Fecal short-chain fatty acids in mice over two weeks after antibiotics, antibacterial antibodies or controls

Female C57BL/6J mice received a single intraperitoneal dose of a control human IgG1 or of the anti-Staphylococcus aureus alpha-toxin antibody MEDI4893*, or five days of subcutaneous saline. Other mice received five days of subcutaneous vancomycin, levofloxacin or linezolid. Fecal short-chain fatty acids were measured by targeted LC-MS before treatment, at day 7 after a 36-hour washout, and at day 14. The antibody binds a bacterial toxin and is not expected to kill commensal bacteria, unlike the broad-spectrum antibiotics.

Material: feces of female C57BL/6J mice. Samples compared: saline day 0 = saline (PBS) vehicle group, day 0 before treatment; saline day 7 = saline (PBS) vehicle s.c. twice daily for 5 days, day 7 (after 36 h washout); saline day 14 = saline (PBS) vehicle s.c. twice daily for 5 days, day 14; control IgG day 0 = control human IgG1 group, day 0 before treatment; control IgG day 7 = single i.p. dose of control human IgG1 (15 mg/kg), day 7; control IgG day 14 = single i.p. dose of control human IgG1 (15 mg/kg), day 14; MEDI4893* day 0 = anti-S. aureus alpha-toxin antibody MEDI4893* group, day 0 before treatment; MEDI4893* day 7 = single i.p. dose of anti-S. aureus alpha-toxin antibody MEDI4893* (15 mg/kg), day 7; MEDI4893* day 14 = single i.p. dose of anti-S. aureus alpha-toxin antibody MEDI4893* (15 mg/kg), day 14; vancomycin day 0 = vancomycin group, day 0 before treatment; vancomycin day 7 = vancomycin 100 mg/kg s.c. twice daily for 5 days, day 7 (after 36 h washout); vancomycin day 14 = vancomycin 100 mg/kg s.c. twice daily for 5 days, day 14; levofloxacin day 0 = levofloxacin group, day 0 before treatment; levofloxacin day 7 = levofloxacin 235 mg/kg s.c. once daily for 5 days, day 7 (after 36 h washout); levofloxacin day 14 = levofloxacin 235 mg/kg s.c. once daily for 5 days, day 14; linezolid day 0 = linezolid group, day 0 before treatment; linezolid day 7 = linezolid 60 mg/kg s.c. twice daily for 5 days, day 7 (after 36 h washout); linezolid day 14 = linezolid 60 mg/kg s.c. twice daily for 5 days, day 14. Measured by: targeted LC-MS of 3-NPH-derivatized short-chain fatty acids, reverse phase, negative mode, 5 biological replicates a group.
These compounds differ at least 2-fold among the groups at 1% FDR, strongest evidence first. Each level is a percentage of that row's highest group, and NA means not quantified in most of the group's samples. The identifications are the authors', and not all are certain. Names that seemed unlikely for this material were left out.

| Metabolite | saline day 0 | saline day 7 | saline day 14 | control IgG day 0 | control IgG day 7 | control IgG day 14 | MEDI4893* day 0 | MEDI4893* day 7 | MEDI4893* day 14 | vancomycin day 0 | vancomycin day 7 | vancomycin day 14 | levofloxacin day 0 | levofloxacin day 7 | levofloxacin day 14 | linezolid day 0 | linezolid day 7 | linezolid day 14 |
| --- | --- | --- | --- | --- | --- | --- | --- | --- | --- | --- | --- | --- | --- | --- | --- | --- | --- | --- |
| Butyric acid | 27 | 51 | 51 | 18 | 24 | 32 | 27 | 93 | 100 | 33 | <1 | 16 | 29 | 3 | 95 | 40 | <1 | 24 |
| Valeric acid | 28 | 61 | 63 | 33 | 48 | 51 | 39 | 92 | 82 | 37 | <1 | 2 | 25 | <1 | 100 | 37 | <1 | 2 |
| Propionic acid | 78 | 85 | 100 | 45 | 45 | 62 | 87 | 80 | 77 | 37 | <1 | 62 | 74 | 10 | 46 | 73 | <1 | 70 |
| Acetic acid | 63 | 89 | 95 | 35 | 52 | 51 | 43 | 100 | 73 | 44 | <1 | 42 | 49 | 14 | 87 | 71 | 3 | 50 |
| Isobutyric acid | 65 | 65 | 89 | 17 | 22 | 70 | 49 | 100 | 88 | 12 | <1 | 16 | 34 | 2 | 29 | 30 | <1 | 27 |

At day 7, each acid fell to near zero after vancomycin or linezolid and was strongly reduced after levofloxacin. By day 14, levofloxacin-treated mice were back at or above control levels, whereas valerate remained low (2% of peak) after vancomycin and linezolid. Untreated and antibody groups differ among themselves by up to several-fold, which likely reflects cage-to-cage and animal-to-animal variation in the microbiota.